## Glutaconic acid

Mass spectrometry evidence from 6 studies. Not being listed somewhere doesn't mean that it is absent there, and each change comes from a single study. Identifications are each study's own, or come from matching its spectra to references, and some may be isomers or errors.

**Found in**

  feces (Homo sapiens)	2 studies
  blood serum (Homo sapiens)	1 study
  blood plasma (Homo sapiens)	1 study
  hepatocellular carcinoma (Mus musculus)	1 study
  liver (Mus musculus)	1 study

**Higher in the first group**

  inflammatory bowel disease vs healthy controls, in human feces: 3.6× (n=43)

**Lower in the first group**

  intermittent fasting vs control, in liver tissue of mice with MAFLD-associated hepatocellular carcinoma: 2.1× (n=5)